Met-Gln

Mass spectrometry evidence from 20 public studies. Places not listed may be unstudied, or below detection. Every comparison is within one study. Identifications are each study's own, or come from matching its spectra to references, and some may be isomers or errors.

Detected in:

- liver (Eleutheronema tetradactylum): 2 studies
- intestinal contents (Larimichthys crocea): 2 studies
- intestinal contents (Acrossocheilus fasciatus): 1 study
- salivary gland (Aedes aegypti): 1 study
- cultured cells (Alexandrium pacificum): 1 study
- fruiting body (Auricularia heimuer): 1 study
- intestine (Ctenopharyngodon idella): 1 study
- hindgut (Cyprinus carpio): 1 study
- hindgut (Cyprinus carpio with Aeromonas hydrophila): 1 study
- cecal contents (Gallus gallus): 1 study
- blood plasma (Homo sapiens): 1 study
- AGS cells (Homo sapiens): 1 study
- HepaRG cells (Homo sapiens): 1 study
- heart left ventricle (Mus musculus): 1 study
- gill (Penaeus vannamei): 1 study
- intestine (Seriola dumerili): 1 study

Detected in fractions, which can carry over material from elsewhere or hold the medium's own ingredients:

- cultured cells, culture medium (Enterococcus faecium): 1 study
- cultured cells, culture medium (Lacticaseibacillus rhamnosus): 1 study
- cultured cells, extracellular vesicles (Shewanella oneidensis): 1 study